Title: Pig serum metabolites one day after liver nsPEF ablation versus baseline (LC-MS, negative mode)

Male Yorkshire pigs underwent nanosecond pulsed electric field (nsPEF) ablation near the major hepatic veins. A two-needle electrode was placed under ultrasound guidance while the animals were under isoflurane anaesthesia and neuromuscular blockade. nsPEF uses ultrashort, high-voltage pulses to kill cells in the targeted region. Serum from the same animals was compared between one hour before and one day after the procedure.

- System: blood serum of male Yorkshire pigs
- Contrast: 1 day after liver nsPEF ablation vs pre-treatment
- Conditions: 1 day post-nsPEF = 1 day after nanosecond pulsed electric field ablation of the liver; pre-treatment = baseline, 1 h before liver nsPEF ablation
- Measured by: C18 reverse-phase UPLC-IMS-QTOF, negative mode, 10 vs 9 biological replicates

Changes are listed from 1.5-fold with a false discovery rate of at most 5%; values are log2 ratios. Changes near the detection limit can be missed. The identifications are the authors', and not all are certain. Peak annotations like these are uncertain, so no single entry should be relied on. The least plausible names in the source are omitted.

Of 68 compounds compared, 1 was higher and none lower in “1 day post-nsPEF” than in “pre-treatment”.

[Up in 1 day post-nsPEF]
- N-Acetylneuraminic acid; +0.8, 10/10 agree, q=0.01

Free N-acetylneuraminic acid (sialic acid) rose 1.8-fold. Because the procedure also involved anaesthesia, muscle relaxants and needle puncture of the liver, changes cannot be credited to the electric field alone.